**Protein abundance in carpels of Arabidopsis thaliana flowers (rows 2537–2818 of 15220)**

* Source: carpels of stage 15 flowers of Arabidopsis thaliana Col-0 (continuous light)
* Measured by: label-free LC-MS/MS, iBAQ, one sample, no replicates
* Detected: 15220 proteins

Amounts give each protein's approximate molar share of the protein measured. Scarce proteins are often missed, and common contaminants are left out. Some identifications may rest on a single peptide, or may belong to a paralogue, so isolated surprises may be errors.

| gene | name | amount (ppm) |
| --- | --- | --- |
| UCH2 | Ubiquitin carboxyl-terminal hydrolase 2 | 64 |
| IVD | Isovaleryl-CoA dehydrogenase, mitochondrial | 64 |
| IMPA4 | Importin subunit alpha-4 | 64 |
| CSN6B | COP9 signalosome complex subunit 6b | 64 |
| At3g59020 | Importin beta-like SAD2 homolog | 64 |
| TIM50 | Mitochondrial import inner membrane translocase subunit TIM50 | 64 |
| CPA | N-carbamoylputrescine amidase | 64 |
| LPAT2 | 1-acyl-sn-glycerol-3-phosphate acyltransferase 2 | 64 |
| STKL1 | Transcription factor STKL1 | 64 |
| At1g80270 | Pentatricopeptide repeat-containing protein At1g80270, mitochondrial | 64 |
| LESV | Protein LIKE EARLY STARVATION, chloroplastic | 64 |
| SR45 | Serine/arginine-rich splicing factor SR45 | 64 |
| RABF2B | Ras-related protein RABF2b | 64 |
| ENODL11 | Early nodulin-like protein 11 | 64 |
| SKIP | SNW/SKI-interacting protein | 64 |
| At1g66530 | Arginine--tRNA ligase, cytoplasmic | 64 |
| AAE13 | Malonate--CoA ligase | 64 |
| At5g64400 | (thale cress) hypothetical protein | 64 |
| CHLH | Magnesium-chelatase subunit ChlH, chloroplastic | 64 |
| PCK2 | Phosphoenolpyruvate carboxykinase (ATP) 2 | 64 |
| TGD5 | Protein TRIGALACTOSYLDIACYLGLYCEROL 5, chloroplastic | 64 |
| At4g18440 | Adenylosuccinate lyase | 64 |
| CSP3 | Cold shock domain-containing protein 3 | 64 |
| NRPB1 | DNA-directed RNA polymerase II subunit RPB1 | 64 |
| AL7 | PHD finger protein ALFIN-LIKE 7 | 64 |
| RABG3A | Ras-related protein RABG3a | 64 |
| At1g33170 | Probable methyltransferase PMT18 | 64 |
| AT5G64670 |  | 63 |
| DEK1 | DEK domain-containing chromatin-associated protein 1 | 63 |
| PXG5 | Probable peroxygenase 5 | 63 |
| At4g34150 | At4g34150 | 63 |
| OMR1 | Threonine dehydratase biosynthetic, chloroplastic | 63 |
| SEC8 | Exocyst complex component SEC8 | 63 |
| TPR4 | Topless-related protein 4 | 63 |
| ABCC14 | ABC transporter C family member 14 | 63 |
| PAS2 | Very-long-chain (3R)-3-hydroxyacyl-CoA dehydratase PASTICCINO 2 | 63 |
| At5g53070 | Large ribosomal subunit protein bL9c | 63 |
| PDIL5-1 | Protein disulfide-isomerase 5-1 | 63 |
| PNP1 | Polyribonucleotide nucleotidyltransferase 1, chloroplastic | 63 |
| At5g03430 | FAD synthase | 63 |
| NTR1 | Thioredoxin reductase 1, mitochondrial | 63 |
| At1g78820 | EP1-like glycoprotein 1 | 63 |
| DEGP7 | Protease Do-like 7 | 63 |
| DF1 | Trihelix transcription factor DF1 | 63 |
| EPSIN1 | Clathrin interactor EPSIN 1 | 63 |
| AT4G15020 |  | 63 |
| DAAT | D-amino-acid transaminase, chloroplastic | 63 |
| At3g47590 | Alpha/beta-Hydrolases superfamily protein | 63 |
| AT5G66860 |  | 63 |
| AT3G57000 |  | 63 |
| BFRUCT3 | Acid beta-fructofuranosidase 3, vacuolar | 63 |
| At5g42220 | AT5g42220/K5J14_2 | 63 |
| PERK1 | Proline-rich receptor-like protein kinase PERK1 | 63 |
| At3g59650 | Large ribosomal subunit protein mL43 | 63 |
| PGD1 | 6-phosphogluconate dehydrogenase, decarboxylating 1, chloroplastic | 63 |
| MSR2 | Protein MANNAN SYNTHESIS-RELATED 2 | 63 |
| At1g27190 | Probable inactive receptor kinase At1g27190 | 63 |
| ATO | Splicing factor SF3a60 homolog | 62 |
| SUMO2 | Small ubiquitin-related modifier 2 | 62 |
| CBSX2 | CBS domain-containing protein CBSX2, chloroplastic | 62 |
| At1g49140 | NADH dehydrogenase [ubiquinone] 1 beta subcomplex subunit 10-A | 62 |
| At3g62730 | Desiccation-like protein | 62 |
| CHC1 | Clathrin heavy chain 1 | 62 |
| NIFU4 | NifU-like protein 4, mitochondrial | 62 |
| AT5G47590 |  | 62 |
| GAD4 | Glutamate decarboxylase 4 | 62 |
| At1g64330 | At1g64330 | 62 |
| LTP10 | Non-specific lipid-transfer protein 10 | 62 |
| CENH3 | Histone H3-like centromeric protein CENH3 | 62 |
| At5g42770 | (thale cress) hypothetical protein | 62 |
| ADG2 | Glucose-1-phosphate adenylyltransferase large subunit 1, chloroplastic | 62 |
| RH20 | DEAD-box ATP-dependent RNA helicase 20 | 62 |
| At1g79990 | Coatomer subunit beta'-1 | 62 |
| STP12 | Sugar transport protein 12 | 62 |
| BOLA2 | Protein BOLA2 | 62 |
| TOL1 | TOM1-like protein 1 | 62 |
| FH16 | Formin-like protein 16 | 62 |
| At4g38890 | tRNA-dihydrouridine(47) synthase [NAD(P)(+)]-like | 62 |
| At4g26620 | Sucrase-like protein | 62 |
| LYM3 | LysM domain-containing GPI-anchored protein 3 | 62 |
| At4g32930 | Uncharacterized protein | 62 |
| At3g14920 | Peptide N-acetyl-beta-D-glucosaminyl asparaginase amidase A N-terminal domain-containing protein | 62 |
| RGGA | RGG repeats nuclear RNA binding protein A | 62 |
| GWD3 | Phosphoglucan, water dikinase, chloroplastic | 62 |
| KCS19 | 3-ketoacyl-CoA synthase 19 | 62 |
| At5g06660 | Calcium load-activated calcium channel | 61 |
| LIG1 | DNA ligase 1 | 61 |
| LHCB4.3 | Chlorophyll a-b binding protein CP29.3, chloroplastic | 61 |
| BOLA4 | Protein BOLA4, chloroplastic/mitochondrial | 61 |
| At4g09750 | NAD(P)-binding Rossmann-fold superfamily protein | 61 |
| QPT | Nicotinate-nucleotide pyrophosphorylase [carboxylating], chloroplastic | 61 |
| NUP93A | Nuclear pore complex protein NUP93A | 61 |
| GSTT1 | Glutathione S-transferase T1 | 61 |
| At2g18510 | Splicing factor 3B subunit 4 | 61 |
| CP31B | RNA-binding protein CP31B, chloroplastic | 61 |
| At1g26690 | Transmembrane emp24 domain-containing protein p24delta9 | 61 |
| RDM16 | Protein RDM16 | 61 |
| At1g75170 | Sec14p-like phosphatidylinositol transfer family protein | 61 |
| At1g41830 | AT1G41830 protein | 61 |
| TTG1 | Protein TRANSPARENT TESTA GLABRA 1 | 61 |
| SCL30 | Serine/arginine-rich SC35-like splicing factor SCL30 | 61 |
| SUN2 | SUN domain-containing protein 2 | 61 |
| ECI2 | Enoyl-CoA delta isomerase 2, peroxisomal | 61 |
| VHA-B2 | V-type proton ATPase subunit B2 | 61 |
| MPK3 | Mitogen-activated protein kinase 3 | 61 |
| HIR4 | Hypersensitive-induced response protein 4 | 61 |
| NRPB8A | DNA-directed RNA polymerases II and V subunit 8A | 61 |
| At5g22020 | At5g22020 | 61 |
| HXK2 | Hexokinase-2 | 61 |
| RABA1B | Ras-related protein RABA1b | 61 |
| CEQORH | Chloroplast envelope quinone oxidoreductase homolog | 61 |
| CYCLASE1 | Cyclase-like protein 1 | 61 |
| POLA2 |  | 61 |
| RPN1B | 26S proteasome non-ATPase regulatory subunit 2 homolog B | 61 |
| ENODL12 | Early nodulin-like protein 12 | 61 |
| PSD3 | Phosphatidylserine decarboxylase proenzyme 3 | 61 |
| At5g64030 | Probable methyltransferase PMT26 | 61 |
| RPS9M | Small ribosomal subunit protein uS9m | 61 |
| NLP2 | Deaminated glutathione amidase, chloroplastic/cytosolic | 61 |
| At5g67130 | PI-PLC X domain-containing protein At5g67130 | 61 |
| At3g51000 | soluble epoxide hydrolase | 60 |
| At3g18760 | Translation elongation factor EF1B/ribosomal protein S6 family protein | 60 |
| VPS60-1 | Vacuolar protein sorting-associated protein 60.1 | 60 |
| At5g13560 | At5g13560 | 60 |
| PP2AA3 | Serine/threonine-protein phosphatase 2A 65 kDa regulatory subunit A gamma isoform | 60 |
| EML3 | Protein EMSY-LIKE 3 | 60 |
| GATB | Glutamyl-tRNA(Gln) amidotransferase subunit B, chloroplastic/mitochondrial | 60 |
| LRR1 | Leucine-rich repeat protein 1 | 60 |
| At3g01520 | Universal stress protein A-like protein | 60 |
| HLB1 | Protein HLB1 | 60 |
| At1g67360 | REF/SRPP-like protein At1g67360 | 60 |
| KELP | RNA polymerase II transcriptional coactivator KELP | 60 |
| At4g39880 | Large ribosomal subunit protein uL23m | 60 |
| HDA19 | Histone deacetylase 19 | 60 |
| GRXS16 | Bifunctional monothiol glutaredoxin-S16, chloroplastic | 60 |
| At1g28350 | Tyrosine--tRNA ligase 2, cytoplasmic | 60 |
| SMC1 | Structural maintenance of chromosomes protein 1 | 60 |
| At2g03820 | 60S ribosomal export protein NMD3 | 60 |
| At2g31410 | Coiled-coil domain-containing protein 86 | 60 |
| PURA1 | Transcription factor Pur-alpha 1 | 60 |
| FIP1 | GEM-like protein 1 | 60 |
| At1g79390 | (thale cress) hypothetical protein | 60 |
| At2g02400 | NAD(P)-binding Rossmann-fold superfamily protein | 60 |
| ATTI4 | Defensin-like protein 196 | 60 |
| TGD2 | Protein TRIGALACTOSYLDIACYLGLYCEROL 2, chloroplastic | 60 |
| At5g23890 | AT5G23890 protein | 60 |
| RPL2-N | Large ribosomal subunit protein uL2mz, N-terminal part | 60 |
| At4g17085 | Membrane lipoprotein | 60 |
| At5g06110 | Cell division related protein-like | 60 |
| ETFB | Electron transfer flavoprotein subunit beta, mitochondrial | 60 |
| At5g51950 | Uncharacterized protein At5g51950 | 60 |
| GAUT1 | Polygalacturonate 4-alpha-galacturonosyltransferase | 60 |
| ASD1 | Alpha-L-arabinofuranosidase 1 | 59 |
| SUFE1 | SufE-like protein 1, chloroplastic/mitochondrial | 59 |
| BIG3 | Brefeldin A-inhibited guanine nucleotide-exchange protein 3 | 59 |
| At5g27450 | Mevalonate kinase | 59 |
| At3g21400 | Dynein beta chain, ciliary protein | 59 |
| NRP2 | NAP1-related protein 2 | 59 |
| CLPR4 | ATP-dependent Clp protease proteolytic subunit-related protein 4, chloroplastic | 59 |
| IGPS | Indole-3-glycerol phosphate synthase, chloroplastic | 59 |
| CAD4 | Cinnamyl alcohol dehydrogenase 4 | 59 |
| At3g02740 | Peptidase A1 domain-containing protein | 59 |
| PIP2-4 | Probable aquaporin PIP2-4 | 59 |
| At5g44710 | Small ribosomal subunit protein mS33 | 59 |
| SPL3 | Squamosa promoter-binding-like protein 3 | 59 |
| ORRM2 | Organelle RRM domain-containing protein 2, mitochondrial | 59 |
| CPK12 | Calcium-dependent protein kinase 12 | 59 |
| RPN9A | 26S proteasome non-ATPase regulatory subunit 13 homolog A | 59 |
| At2g40020 | Nucleolar histone methyltransferase-related protein | 59 |
| BGLU42 | Beta-glucosidase 42 | 59 |
| At5g16590 | Probable inactive receptor kinase At5g16590 | 58 |
| At3g19010 | Fe2OG dioxygenase domain-containing protein | 58 |
| At5g58005 | Cytochrome c oxidase, subunit Vib family protein | 58 |
| At3g13160 | Small ribosomal subunit protein mS79 (rPPR3b) | 58 |
| At4g16180 | Uncharacterized protein | 58 |
| OTU2 | OVARIAN TUMOR DOMAIN-containing deubiquitinating enzyme 2 | 58 |
| At3g28220 | AT3g28220/T19D11_3 | 58 |
| At5g03610 | GDSL esterase/lipase At5g03610 | 58 |
| At2g34560 | (thale cress) hypothetical protein | 58 |
| At4g31810 | Small ribosomal subunit protein mS47 | 58 |
| S-ACP-DES1 | Stearoyl-[acyl-carrier-protein] 9-desaturase 1, chloroplastic | 58 |
| RBP47A | Polyadenylate-binding protein RBP47A | 58 |
| RRP41L | Exosome complex component RRP41-like | 58 |
| AT2G47960 |  | 58 |
| CBBY | CBBY-like protein | 58 |
| At4g08240 | At4g08240 | 58 |
| DAPB2 | 4-hydroxy-tetrahydrodipicolinate reductase 2, chloroplastic | 58 |
| At3g03150 | (thale cress) hypothetical protein | 58 |
| At2g16760 | Calcium-dependent phosphotriesterase superfamily protein | 58 |
| PDX2 | Probable pyridoxal 5'-phosphate synthase subunit PDX2 | 58 |
| RHIP1 | RGS1-HXK1-interacting protein 1 | 58 |
| RE | Protein RETICULATA, chloroplastic | 58 |
| At3g45190 | SIT4 phosphatase-associated family protein | 58 |
| TRM112B | Multifunctional methyltransferase subunit TRM112 homolog B | 58 |
| SNF4 | Sucrose nonfermenting 4-like protein | 58 |
| C50 | Chaperone protein dnaJ 50 | 58 |
| NUDT1 | Nudix hydrolase 1 | 58 |
| ALEU | Thiol protease aleurain | 58 |
| TOM6 | Mitochondrial import receptor subunit TOM6 homolog | 58 |
| PDIL2-2 | Protein disulfide-isomerase like 2-2 | 58 |
| CYP21-1 | Peptidyl-prolyl cis-trans isomerase CYP21-1 | 58 |
| APL3 | Glucose-1-phosphate adenylyltransferase large subunit 3, chloroplastic | 58 |
| CYP38 | Peptidyl-prolyl cis-trans isomerase CYP38, chloroplastic | 58 |
| AT3G09980 |  | 58 |
| At4g36680 | Small ribosomal subunit protein mL103 (rPPR7) | 57 |
| At2g25355 | Ribosomal RNA-processing protein 40 | 57 |
| IBR5 | Protein-tyrosine-phosphatase IBR5 | 57 |
| OEP7 | Outer envelope membrane protein 7 | 57 |
| MVD2 | Diphosphomevalonate decarboxylase MVD2, peroxisomal | 57 |
| At4g33360 | Uncharacterized protein At4g33360 | 57 |
| PME51 | Probable pectinesterase/pectinesterase inhibitor 51 | 57 |
| EXPA5 | Expansin-A5 | 57 |
| OEP80 | Outer envelope protein 80, chloroplastic | 57 |
| RPS16C | Small ribosomal subunit protein uS9x | 57 |
| HPAT1 | Hydroxyproline O-arabinosyltransferase 1 | 57 |
| At3g55290 | (thale cress) hypothetical protein | 57 |
| At2g07360 | Uncharacterized protein At2g07360 | 57 |
| CPN10-1 | 10 kDa chaperonin 1, chloroplastic | 57 |
| At1g16740 | 50S ribosomal protein L20 | 57 |
| OEP64 | Outer envelope protein 64, chloroplastic | 57 |
| TIM17-2 | Mitochondrial import inner membrane translocase subunit TIM17-2 | 57 |
| TFCA | Tubulin-folding cofactor A | 57 |
| TDX | TPR repeat-containing thioredoxin TDX | 57 |
| At2g37500 | Arginine biosynthesis bifunctional protein ArgJ, chloroplastic | 57 |
| ALAAT2 | Alanine aminotransferase 2, mitochondrial | 57 |
| At5g24690 | Uncharacterized protein At5g24690 | 57 |
| At5g01010 | Uncharacterized protein At5g01010 | 57 |
| ERABP1 | Auxin-binding protein 1 | 57 |
| At1g67950 | RRM domain-containing protein | 57 |
| AT1G19140 |  | 57 |
| CPSF160 | Cleavage and polyadenylation specificity factor subunit 1 | 57 |
| PUX5 | Plant UBX domain-containing protein 5 | 57 |
| PATL2 | Patellin-2 | 57 |
| EXPA3 | Expansin-A3 | 57 |
| UGE4 | UDP-glucose 4-epimerase 4 | 57 |
| VHA-E2 | V-type proton ATPase subunit E2 | 57 |
| UKL2 | Uridine/cytidine kinase UKL1, chloroplastic | 56 |
| ASN3 | Asparagine synthetase [glutamine-hydrolyzing] 3 | 56 |
| At5g23400 | (thale cress) hypothetical protein | 56 |
| PER28 | Peroxidase 28 | 56 |
| emb2742 |  | 56 |
| UGT87A1 | UDP-glycosyltransferase 87A1 | 56 |
| SUN1 | SUN domain-containing protein 1 | 56 |
| AT3G50590 |  | 56 |
| PRF3 | Profilin-3 | 56 |
| At1g75510 | At1g75700 | 56 |
| HOS15 | WD40 repeat-containing protein HOS15 | 56 |
| At3g28810 | DUF1216 domain-containing protein | 56 |
| At5g09620 | Octicosapeptide/Phox/Bem1p family protein | 56 |
| At1g47470 | ECA1 gametogenesis family protein (DUF784) | 56 |
| CPK5 | Calcium-dependent protein kinase 5 | 56 |
| FEN1 | Flap endonuclease 1 | 56 |
| ASMT | Acetylserotonin O-methyltransferase | 56 |
| AT5G57860 |  | 56 |
| SBT2.6 | Subtilisin-like protease SBT2.6 | 56 |
| LACS7 | Long chain acyl-CoA synthetase 7, peroxisomal | 56 |
| At2g45060 | Alanine-tRNA ligase | 56 |
| At2g25310 | ER membrane protein complex subunit-like protein (DUF2012) | 56 |
| ACA2 | Calcium-transporting ATPase 2, plasma membrane-type | 56 |
| SEC15B | Exocyst complex component SEC15B | 56 |
| RFC4 | Replication factor C subunit 4 | 56 |
| At3g18240 | Small ribosomal subunit protein mS35 mitochondrial conserved domain-containing protein | 56 |
| KDSA2 | 2-dehydro-3-deoxyphosphooctonate aldolase 2 | 56 |
| At2g27680 | At2g27680/F15K20.22 | 56 |
| At5g35180 | ENHANCED DISEASE RESISTANCE protein (DUF1336) | 56 |
| MOR1 | Protein MOR1 | 56 |
| At2g32170 | Uncharacterized protein At2g32170 | 56 |
| UGT71B1 | UDP-glycosyltransferase 71B1 | 56 |
| TPS1 | Alpha,alpha-trehalose-phosphate synthase [UDP-forming] 1 | 56 |
| RPS21C | Small ribosomal subunit protein eS21y | 56 |
| CYP75B1 | Flavonoid 3'-monooxygenase | 56 |
| At2g33255 | Haloacid dehalogenase-like hydrolase domain-containing protein At2g33255 | 56 |
| At4g29490 | Xaa-Pro dipeptidase | 56 |
| RNS2 | Ribonuclease 2 | 56 |
| TIC214 | Protein TIC 214 | 56 |
| DHDPS2 | 4-hydroxy-tetrahydrodipicolinate synthase 2, chloroplastic | 56 |
| AT5G51400 |  | 56 |
| At4g23860 | PHD finger protein-like protein | 56 |
| AT1G20225 |  | 56 |
| CLPP4 | ATP-dependent Clp protease proteolytic subunit 4, chloroplastic | 56 |
| At3g07010 | Probable pectate lyase 8 | 56 |
| TPR1 |  | 56 |